Small molecules released by Enterococcus faecalis OG1RF into saline

Enterococcus faecalis is a Gram-positive bacterium frequently found in catheter-associated urinary tract infections. In this study it was classed as enhancing the urease activity of Proteus mirabilis. Cells grown to mid-log phase in brain heart infusion broth were pelleted, resuspended in saline and incubated for 90 minutes with aeration. The liquid was then filtered through 0.22 µm and 3 kDa filters to give a cell-free supernatant.

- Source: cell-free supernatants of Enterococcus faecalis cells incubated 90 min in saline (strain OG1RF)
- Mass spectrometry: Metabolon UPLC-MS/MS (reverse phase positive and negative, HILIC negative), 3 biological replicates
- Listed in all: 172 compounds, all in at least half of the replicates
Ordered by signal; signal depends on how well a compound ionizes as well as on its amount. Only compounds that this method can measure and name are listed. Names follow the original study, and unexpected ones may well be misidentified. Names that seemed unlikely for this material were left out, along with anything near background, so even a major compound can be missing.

rank	compound	seen_in
1	Leucine	3/3
2	Glutamic acid	3/3
3	Phenylalanine	3/3
4	Isoleucine	3/3
5	Ornithine	3/3
6	Lysine	3/3
7	Betaine	3/3
8	Valine	3/3
9	Alanine	3/3
10	Proline	3/3
11	Lactic acid	3/3
12	Glyceric acid	3/3
13	Glycerophosphocholine	3/3
14	Pyroglutamic acid	3/3
15	Threonine	3/3
16	Aspartic acid	3/3
17	Sulfate (tentative)	3/3
18	Tyramine	3/3
19	Succinic acid	3/3
20	Asparagine	3/3
21	Serine	3/3
22	Methionine sulfoxide	3/3
23	Adenosine	3/3
24	Glucose	3/3
25	Carnitine	3/3
26	Heptanoic acid	3/3
27	Citrulline	3/3
28	3-Amino-2-piperidone	3/3
29	Tryptophan	3/3
30	Phenethylamine	3/3
31	Adenine	3/3
32	Cyclo(Gly-Pro)	3/3
33	Glycine	3/3
34	Gly-Val	3/3
35	Choline	3/3
36	Creatinine	2/3
37	Gly-Leu	3/3
38	N-Acetylserine	3/3
39	Erythronic acid (tentative)	3/3
40	N1,N8-Diacetylspermidine (tentative)	3/3
41	N-Acetylaspartic acid	3/3
42	Uracil	3/3
43	Gly-Ile	3/3
44	Arginine	3/3
45	Arabonic acid or Xylonic acid	3/3
46	5-Hydroxylysine	3/3
47	Xanthine	3/3
48	Malic acid	3/3
49	2,4-Dihydroxybutanoic acid	2/3
50	Histidine	3/3
51	Nicotinic acid	3/3
52	Hypoxanthine	3/3
53	Pipecolic acid	3/3
54	4-Guanidinobutanoic acid	3/3
55	Uridine	3/3
56	Creatine	3/3
57	Phosphocholine	3/3
58	2-Hydroxyisocaproic acid	3/3
59	Citric acid	2/3
60	Cytidine	3/3
61	N-Acetylthreonine	3/3
62	2-Hydroxy-3-methylbutyric acid	3/3
63	Spermidine	3/3
64	N-Acetylmethionine sulfoxide	3/3
65	3-Hydroxy-3-methylglutaric acid	3/3
66	Fructoselysine	3/3
67	Inosine	3/3
68	Malonic acid	3/3
69	Deoxycarnitine	3/3
70	trans-4-Hydroxyproline	3/3
71	Guanine	3/3
72	2-Hydroxyglutaric acid	2/3
73	Glycerophosphoglycerol	3/3
74	Oxalic acid	3/3
75	2-Piperidone	2/3
76	AMP	3/3
77	2-Hydroxy-3-methylpentanoic acid	3/3
78	Pro-Gly	3/3
79	Cyclo(Leu-Pro)	3/3
80	O-Acetylhomoserine	3/3
81	Pantothenic acid	3/3
82	Mevalonic acid	3/3
83	Glycerophosphoethanolamine	3/3
84	2-Pyrrolidinone	3/3
85	N-Acetylglutamic acid	3/3
86	N1-Acetylspermidine or N8-Acetylspermidine	3/3
87	Threonic acid	2/3
88	Orotic acid	3/3
89	Cyclo(His-Pro)	3/3
90	N-Acetylalanine	3/3
91	3-Phosphoglyceric acid	3/3
92	Ribonic acid	3/3
93	myo-Inositol	3/3
94	Val-Gly	2/3
95	Taurine	2/3
96	Leu-Gly	3/3
97	Citraconic acid or Glutaconic acid	3/3
98	Ala-Leu	3/3
99	Mannonic acid (tentative)	2/3
100	3-Methyl-2-oxobutanoic acid	3/3
101	N-Acetylarginine	3/3
102	Ile-Gly	2/3
103	Val-Leu	2/3
104	N-Acetylhistidine	3/3
105	Gluconic acid	2/3
106	N5-Acetylornithine	3/3
107	Cytidine 2',3'-cyclic phosphate	2/3
108	Tyrosine	3/3
109	2-Oxoglutaramic acid (tentative)	3/3
110	Phosphoenolpyruvic acid	3/3
111	Deoxyuridine	3/3
112	N-Acetylleucine	3/3
113	Cyclo(Phe-Pro)	2/3
114	Thymine	3/3
115	2-Methylcitric acid or Homocitric acid	2/3
116	Glycerol 3-phosphate	3/3
117	N-Acetylphenylalanine	3/3
118	Lys-Leu	2/3
119	Cyclo(His-Pro) (tentative)	2/3
120	Val-Gln	2/3
121	2',3'-Cyclic GMP	2/3
122	Phenyllactic acid	3/3
123	N2-Acetylornithine	2/3
124	Butyric acid or Isobutyric acid	2/3
125	N-Acetylglutamine	3/3
126	Phe-Gly	3/3
127	3,4-Dihydroxybutyric acid	2/3
128	N-Acetylmethionine	3/3
129	Isovalerylglycine	2/3
130	Cyclo(Phe-Pro) (tentative)	2/3
131	7-Methylguanine	2/3
132	NAD+	3/3
133	Xanthosine	3/3
134	Mannitol or Sorbitol	2/3
135	N6-Acetyllysine	3/3
136	Dihydrouridine	3/3
137	Kynurenine	3/3
138	N-Acetylasparagine	2/3
139	N-Acetyltyrosine	2/3
140	Spermine	3/3
141	N-Acetylglucosamine or N-Acetylgalactosamine	2/3
142	gamma-Glu-Gln	2/3
143	Pseudouridine	3/3
144	Methionine sulfone	2/3
145	Pantoic acid	2/3
146	N-Carbamoylalanine	2/3
147	gamma-Glu-Glu	3/3
148	2'-UMP (tentative)	2/3
149	Isobutyrylglycine	2/3
150	Glycerophosphoserine (tentative)	2/3
151	Cysteic acid	3/3
152	Cyclo(Pro-Tyr) (tentative)	2/3
153	Glutaric acid	2/3
154	Homocitrulline	2/3
155	Alanyl-glutamyl-meso-diaminopimelic acid	2/3
156	Cyclo(Gly-Phe)	2/3
157	Agmatine	2/3
158	Thymidine	3/3
159	Uric acid	3/3
160	N-Acetylisoleucine	2/3
161	N-Acetylvaline	2/3
162	Tyrosol	2/3
163	Dihydroorotic acid	3/3
164	N-Acetylmuramic acid	3/3
165	gamma-Glu-Ile (tentative)	2/3
166	3-Hydroxyhexanoic acid	3/3
167	Phosphoethanolamine	2/3
168	Saccharopine	2/3
169	Pterin	2/3
170	4-Hydroxyphenyllactic acid	2/3
171	N6-Methyladenosine	2/3
172	N2-Acetyllysine	2/3

Ornithine and citrulline are prominent, consistent with the arginine deiminase pathway that enterococci use to make energy from arginine. Tyramine and lactic acid also stand out; they fit the tyrosine decarboxylase and lactic fermentation of this species. Glucose and some amino acids likely include carryover from the rich growth broth.